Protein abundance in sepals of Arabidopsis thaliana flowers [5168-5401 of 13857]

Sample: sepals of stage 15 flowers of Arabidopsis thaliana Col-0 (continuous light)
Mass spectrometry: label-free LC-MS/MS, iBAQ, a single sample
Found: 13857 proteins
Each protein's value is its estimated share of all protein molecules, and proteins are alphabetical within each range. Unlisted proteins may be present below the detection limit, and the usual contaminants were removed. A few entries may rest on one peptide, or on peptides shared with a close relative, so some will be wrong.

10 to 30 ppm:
AAC3 (ADP,ATP carrier protein 3, mitochondrial)
AAP5 (Amino acid permease 5)
ABI1 (Protein phosphatase 2C 56)
AGO2 (Protein argonaute 2)
AHL10 (AT-hook motif nuclear-localized protein 10)
ALDH22A1 (Aldehyde dehydrogenase 22A1)
AP3BA (AP3-complex subunit beta-A)
APK3 (Adenylyl-sulfate kinase 3)
At1g02150 (Pentatricopeptide repeat-containing protein At1g02150)
At1g04800 (At1g04800)
At1g05320 (Uncharacterized protein At1g05320)
At1g06960 (U2 small nuclear ribonucleoprotein B'' 2)
At1g07790 (Histone H2B.1)
At1g15280 (Uncharacterized protein At1g15280)
At1g15370 (Coatomer subunit zeta)
At1g15470 (Serine-threonine kinase receptor-associated protein)
At1g15730 (At1g15730/F7H2_7)
At1g18180 (3-oxo-5-alpha-steroid 4-dehydrogenase (DUF1295))
At1g19940 (Endoglucanase 2)
At1g44920 (T12C22.21 protein)
At1g48090 (Calcium-dependent lipid-binding family protein)
At1g50020 (F2J10.10 protein)
At1g55280 (DUF7755 domain-containing protein)
At1g72170 (MICOS complex subunit Mic10)
At1g75210 (Cytosolic IMP-GMP specific 5-nucleotidase, putative)
At1g77700 (Pathogenesis-related thaumatin superfamily protein)
At2g20330 (At2g20330/F11A3.12)
AT2G34510
At2g36430 ((thale cress) hypothetical protein)
At2g38580 (Mitochondrial ATP synthase D chain-related protein)
At2g41600 (Mitochondrial glycoprotein family protein)
At2g43620 (Endochitinase At2g43620)
At2g43720 (FAM136A-like protein (DUF842))
At3g02420 (AT3g02420/F16B3_5)
At3g04480 (Diphthine--ammonia ligase)
At3g07140 (GPI transamidase component Gpi16 subunit family protein)
At3g07670 (Rubisco methyltransferase family protein)
AT3G07750
At3g11560 (Uncharacterized protein At3g11560)
At3g15590 (Pentatricopeptide repeat-containing protein At3g15590, mitochondrial)
At3g15680 (At3g15680)
At3g16220 (Uncharacterized protein At3g16220)
At3g19800 (Large ribosomal RNA subunit accumulation protein YCED homolog 2, chloroplastic)
At3g44190 (FAD/NAD(P)-binding oxidoreductase family protein)
At3g52640/At3g52650 (Nicastrin)
At3g61180 (RING-type E3 ubiquitin transferase)
At4g00750 (Probable methyltransferase PMT15)
At4g01700 (Glycoside hydrolase family 19 catalytic domain-containing protein)
At4g02860 (Uncharacterized protein At4g02860)
At4g11860 (Uncharacterized protein AT4g11860)
At4g16580 (Probable protein phosphatase 2C 55)
At4g22300 (Probable carboxylesterase SOBER1-like)
At4g25290 (DNA photolyase)
At4g28000 (P-loop containing nucleoside triphosphate hydrolases superfamily protein)
At4g29870 (At4g29870)
At4g31115 (DUF1997 family protein, putative (DUF1997))
At4g32285 (Probable clathrin assembly protein At4g32285)
At4g32900 (peptidyl-tRNA hydrolase)
At4g32960 (BRISC and BRCA1-A complex member 1)
At4g36190 (At4g36190)
At4g37190 (Protein misato homolog 1)
At4g38150 (Pentatricopeptide repeat-containing protein At4g38150)
At5g01610 (Uncharacterized protein At5g01610)
At5g07360 (Amidase family protein)
At5g10020 (Probable inactive receptor kinase At5g10020)
At5g10070 (18S rRNA aminocarboxypropyltransferase)
At5g10950 (Tudor/PWWP/MBT superfamily protein)
At5g11500 (NFACT RNA-binding domain-containing protein)
AT5G15802
At5g16810 (Protein kinase domain-containing protein)
At5g18460 (Neprosin PEP catalytic domain-containing protein)
AT5G23200
At5g23390 (AT5g23390/T32G24_2)
AT5G23950
At5g38990 (Probable receptor-like protein kinase At5g38990)
At5g40670 (Cystinosin homolog)
AT5G43100
At5g43450 (1-aminocyclopropane-1-carboxylate oxidase homolog 10)
At5g46620 ((thale cress) hypothetical protein)
At5g49110 (Fanconi anemia group I-like protein)
At5g49350 (At5g49350)
At5g49930 (Uncharacterized protein At5g49930)
At5g50380 (Exocyst subunit Exo70 family protein)
AT5G51410
At5g52950 (LIM domain protein)
At5g53180 (Polypyrimidine tract-binding protein homolog 2)
At5g55450 ((thale cress) hypothetical protein)
AT5G57960
At5g62130 (Post-GPI attachment to proteins factor 3)
At5g64160 ((thale cress) hypothetical protein)
At5g65250 (Transmembrane protein)
ATG4B (Cysteine protease ATG4b)
ATP23 (Mitochondrial inner membrane protease ATP23)
ATTI4 (Defensin-like protein 196)
B'DELTA (Serine/threonine protein phosphatase 2A 55 kDa regulatory subunit B' delta isoform)
BCA6 (Beta carbonic anhydrase 6, mitochondrial)
BCHC2 (BEACH domain-containing protein C2)
BIR2 (Inactive LRR receptor-like serine/threonine-protein kinase BIR2)
BS (Alpha-barbatene synthase)
BZIP16 (bZIP transcription factor 16)
CAMTA3 (Calmodulin-binding transcription activator 3)
CAR8 (Protein C2-DOMAIN ABA-RELATED 8)
CAX1 (Vacuolar cation/proton exchanger 1)
CCB2 (Protein COFACTOR ASSEMBLY OF COMPLEX C SUBUNIT B CCB2, chloroplastic)
CEP2 (KDEL-tailed cysteine endopeptidase CEP2)
CHI (Endochitinase CHI)
CHLH (Magnesium-chelatase subunit ChlH, chloroplastic)
CHR11 (ISWI chromatin-remodeling complex ATPase CHR11)
CIPK25 (CBL-interacting serine/threonine-protein kinase 25)
CITRX (Thioredoxin-like protein CITRX, chloroplastic)
CLC-A (Chloride channel protein CLC-a)
CLPS3 (Protein CLP1 homolog)
CPK29 (Calcium-dependent protein kinase 29)
CPN10-1 (10 kDa chaperonin 1, chloroplastic)
CRRSP18 (Cysteine-rich repeat secretory protein 18)
CS26 (S-sulfo-L-cysteine synthase (O-acetyl-L-serine-dependent), chloroplastic)
CSU1 (E3 ubiquitin-protein ligase CSU1)
CTN (Splicing factor Cactin)
CuAOgamma2 (Amine oxidase [copper-containing] gamma 2)
CYP21-1 (Peptidyl-prolyl cis-trans isomerase CYP21-1)
CYP72A15 (Cytochrome P450 72A15)
CYP75B1 (Flavonoid 3'-monooxygenase)
CYP81K1
DDL (FHA domain-containing protein DDL)
DOT2 (SART-1 family protein DOT2)
DRP1B (Phragmoplastin DRP1B)
DTX40 (Protein DETOXIFICATION 40)
DUT (Deoxyuridine 5'-triphosphate nucleotidohydrolase)
EDR2 (Protein ENHANCED DISEASE RESISTANCE 2)
EIF(ISO)4G2 (Eukaryotic translation initiation factor isoform 4G-2)
EMB260
EML3 (Protein EMSY-LIKE 3)
ENDO3 (Endonuclease 3)
ESFL9 (EMBRYO SURROUNDING FACTOR 1-like protein 9)
EXO70B1 (Exocyst complex component EXO70B1)
FIM1 (Fimbrin-1)
FKBP20-1 (Peptidyl-prolyl cis-trans isomerase FKBP20-1)
FLA12 (Fasciclin-like arabinogalactan protein 12)
FLA16 (Fasciclin-like arabinogalactan protein 16)
FTSHI4 (Probable inactive ATP-dependent zinc metalloprotease FTSHI 4, chloroplastic)
GAUT7 (Probable galacturonosyltransferase 7)
GC5 (Golgin candidate 5)
GGH1 (Gamma-glutamyl hydrolase 1)
GNAT5 (GCN5-related N-acetyltransferase 5, chloroplastic)
GPAT9 (Glycerol-3-phosphate acyltransferase 9)
GTE4 (Transcription factor GTE4)
HDT1 (Histone deacetylase HDT1)
HOS15 (WD40 repeat-containing protein HOS15)
HSP90-4 (Heat shock protein 90-4)
IMPDH (Inosine-5'-monophosphate dehydrogenase 1)
INT1 (Inositol transporter 1)
INT2 (Probable inositol transporter 2)
LON2 (Lon protease homolog 2, peroxisomal)
LPPE1 (Lipid phosphate phosphatase epsilon 1, chloroplastic)
LRX7 (Leucine-rich repeat extensin-like protein 7)
LSM6B (Sm-like protein LSM36B)
MAG5 (Protein transport protein SEC16A homolog)
MFDX1 (Adrenodoxin-like protein 1, mitochondrial)
MGD3 (Monogalactosyldiacylglycerol synthase 3, chloroplastic)
MitHPPK/DHPS (Folate synthesis bifunctional protein, mitochondrial)
MOT2 (Molybdate transporter 2)
MPK7 (Mitogen-activated protein kinase 7)
MSRA5 (Peptide methionine sulfoxide reductase A5)
MVD2 (Diphosphomevalonate decarboxylase MVD2, peroxisomal)
NAA20 (N-terminal acetyltransferase B complex catalytic subunit NAA20)
NAA25 (N-terminal acetyltransferase B complex auxiliary subunit NAA25)
NDT2 (Nicotinamide adenine dinucleotide transporter 2, mitochondrial)
NFD3 (Small ribosomal subunit protein uS11m)
NHX1 (Sodium/hydrogen exchanger 1)
NIFU3 (NifU-like protein 3, chloroplastic)
NTL9 (Protein NTM1-like 9)
OS9 (Protein OS-9 homolog)
PAO2 (Polyamine oxidase 2)
PDCB2 (PLASMODESMATA CALLOSE-BINDING PROTEIN 2)
PDL2 (Pterin-4-alpha-carbinolamine dehydratase 2, mitochondrial)
PDX12 (Pyridoxal 5'-phosphate synthase-like subunit PDX1.2)
PEP (RNA-binding KH domain-containing protein PEPPER)
PER39 (Peroxidase 39)
PER59 (Peroxidase 59)
PEX19-1 (Peroxisome biogenesis protein 19-1)
PGPS1 (CDP-diacylglycerol--glycerol-3-phosphate 3-phosphatidyltransferase 1, chloroplastic/mitochondrial)
PHB4 (Prohibitin-4, mitochondrial)
PIP5K6 (Phosphatidylinositol 4-phosphate 5-kinase 6)
PLMT (Phosphatidyl-N-methylethanolamine N-methyltransferase)
PME28 (Putative pectinesterase/pectinesterase inhibitor 28)
PME43 (Putative pectinesterase/pectinesterase inhibitor 43)
PNC1 (Peroxisomal adenine nucleotide carrier 1)
POT4 (Potassium transporter 4)
PRA1E (PRA1 family protein E)
PRMT10 (Protein arginine N-methyltransferase PRMT10)
PTAC12 (Protein PLASTID TRANSCRIPTIONALLY ACTIVE 12, chloroplastic)
PTST (Protein PTST homolog 3, chloroplastic)
PUB42 (Putative U-box domain-containing protein 42)
PUP18 (Probable purine permease 18)
PUX7 (Plant UBX domain-containing protein 7)
PYG7 (Tetratricopeptide repeat domain-containing protein PYG7, chloroplastic)
PYL2 (Abscisic acid receptor PYL2)
RABF2A (Ras-related protein RABF2a)
RANBPM (Ran-binding protein M homolog)
RBP47C (Polyadenylate-binding protein RBP47C)
RER1A (Protein RER1A)
RIBA2 (Monofunctional riboflavin biosynthesis protein RIBA 2, chloroplastic)
RLP29 (Receptor like protein 29)
ROH1A (Protein ROH1A)
RPS15AE (Small ribosomal subunit protein uS8my)
RPS17C (Small ribosomal subunit protein eS17x)
RPS4D (Small ribosomal subunit protein eS4x)
SBT2.5 (Subtilisin-like protease SBT2.5)
SCD2 (Coiled-coil domain-containing protein SCD2)
SEH1 (Protein SEH1)
SMT3 (24-methylenesterol C-methyltransferase 3)
SOBIR1 (Leucine-rich repeat receptor-like serine/threonine/tyrosine-protein kinase SOBIR1)
SOT17 (Cytosolic sulfotransferase 17)
SPPL3 (Signal peptide peptidase-like 3)
STY13 (Serine/threonine-protein kinase STY13)
TERC (Thylakoid membrane protein TERC, chloroplastic)
THO6 (THO complex subunit 6)
TMK3 (Receptor-like kinase TMK3)
TOC132 (Translocase of chloroplast 132, chloroplastic)
TPS1 (Alpha,alpha-trehalose-phosphate synthase [UDP-forming] 1)
TPS8 (Probable alpha,alpha-trehalose-phosphate synthase [UDP-forming] 8)
TRB3 (Telomere repeat-binding factor 3)
TRM112A (Multifunctional methyltransferase subunit TRM112 homolog A)
UBC3 (Ubiquitin-conjugating enzyme E2 3)
VPS32.1 (Vacuolar protein sorting-associated protein 32 homolog 1)
VPS39 (Vacuolar sorting protein 39)
VPS54 (Vacuolar protein sorting-associated protein 54, chloroplastic)
VPS60-1 (Vacuolar protein sorting-associated protein 60.1)
WAVH2 (Probable E3 ubiquitin-protein ligase WAVH2)
WIN2 (Probable protein phosphatase 2C 59)
WIT2 (WPP domain-interacting tail-anchored protein 2)
WRKY75 (Probable WRKY transcription factor 75)
XRN3 (5'-3' exoribonuclease 3)
XYN1 (Endo-1,4-beta-xylanase 1)